**Early-maturity seed metabolites of a low-protein, high-oil soybean substitution line versus Suinong14**

Chromosome segment substitution lines were built by crossing the cultivar Suinong14 with wild soybean ZYD00006 and backcrossing, so each carries a small donor segment in the Suinong14 background. This line was selected for low seed protein and high seed oil. Seeds were sampled at early maturity, 70 days, and profiled by untargeted liquid chromatography–mass spectrometry in negative ion mode.

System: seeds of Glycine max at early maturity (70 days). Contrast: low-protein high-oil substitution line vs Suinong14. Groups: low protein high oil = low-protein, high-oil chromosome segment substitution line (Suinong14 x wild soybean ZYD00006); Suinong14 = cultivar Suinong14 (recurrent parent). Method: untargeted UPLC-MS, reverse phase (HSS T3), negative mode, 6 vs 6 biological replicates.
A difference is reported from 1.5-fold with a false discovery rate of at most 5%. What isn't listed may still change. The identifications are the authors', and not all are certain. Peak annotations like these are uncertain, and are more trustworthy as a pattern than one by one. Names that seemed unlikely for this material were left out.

Of 116 compounds tested, 1 was higher and 3 lower in “low protein high oil” than in “Suinong14”.

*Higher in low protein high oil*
molecule,fold
4-Hydroxycinnamic acid,1.5x

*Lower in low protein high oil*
molecule,fold
Soyasaponin A1,4.2x
12-OPDA,2.2x
Citrulline,2x

Soyasaponin A1, a triterpenoid saponin, and 12-oxo-phytodienoic acid, a precursor of jasmonic acid, are lower in this line. Citrulline, a nitrogen-rich amino acid, is also lower here.